== Small molecules in low-temperature pork sausage after 8 days at 20 °C versus freshly cooked (negative-mode LC-MS) ==

Preservative-free pork belly sausages in natural porcine casing were steamed to 74 °C and stored in air-permeable bags at 20 °C and 50% humidity. Sausages after 8 days of storage are compared with freshly cooked ones. Over this period the sausages spoil, and the study found the microbiota dominated by Bacillus velezensis. Whole-sausage extracts were profiled by reversed-phase LC-MS/MS in negative ion mode.

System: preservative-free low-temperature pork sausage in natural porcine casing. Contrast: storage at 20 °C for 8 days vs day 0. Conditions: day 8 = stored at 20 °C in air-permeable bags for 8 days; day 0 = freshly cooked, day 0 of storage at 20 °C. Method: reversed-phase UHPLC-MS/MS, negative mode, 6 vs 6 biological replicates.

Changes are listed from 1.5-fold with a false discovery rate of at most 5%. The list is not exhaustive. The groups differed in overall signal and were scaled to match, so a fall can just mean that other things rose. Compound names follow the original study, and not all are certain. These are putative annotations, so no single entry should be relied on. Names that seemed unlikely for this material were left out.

Of 69 compounds compared, 26 were higher and 7 lower in “day 8” than in “day 0”.

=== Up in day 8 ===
Metabolite	Factor	Consistent replicates
Leu-Trp	51x	6/6
Tyr-Phe	51x	6/6
Lys-Leu	46x	6/6
6-Phosphogluconic acid	23x	6/6
Phe-Phe	19x	6/6
Trp-Phe	9.1x	6/6
Val-Trp	7x	6/6
Leu-Leu	6.5x	6/6
Lys-Val	5.5x	6/6
Val-Val	4.4x	5/6
Leu-Val	3.9x	6/6
gamma-Glu-Leu	3.8x	6/6
Threonic acid	3.6x	6/6
Hydrocinnamic acid	3.5x	6/6
LPA 18:2	3.3x	6/6
Proline	3.3x	6/6
Leu-Gln	3.2x	6/6
Pentadecanoic acid	2.8x	6/6
Fructose	2.7x	6/6
Tyr-Thr	2.7x	6/6
Gly-Pro	2.5x	6/6
Xanthine	2.3x	6/6
Glycerol 3-phosphate	2.2x	6/6
Leu-Asn	1.8x	6/6
Val-Ser	1.7x	6/6
Thr-Asp	1.6x	5/6

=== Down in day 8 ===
Name	Factor	Consistent replicates
Caprylic acid	4x	6/6
Pyrophosphate	3.4x	6/6
Citric acid	3.2x	6/6
S-Adenosylhomocysteine	3x	6/6
Glycerophosphoinositol	2.4x	6/6
FA 22:2	1.9x	6/6
Glutamic acid	1.5x	6/6

Many short peptides rise, among them Leu-Trp, Tyr-Phe and Lys-Leu (each about 45- to 51-fold), together with free proline, which fits extensive proteolysis. Citric acid falls about 3-fold, and caprylic acid about 4-fold. The sample is whole sausage, so casing, skin and fat all contribute, and microbial metabolites are mixed with those of the meat. The six replicates per group come from five production batches, so they are not all independent.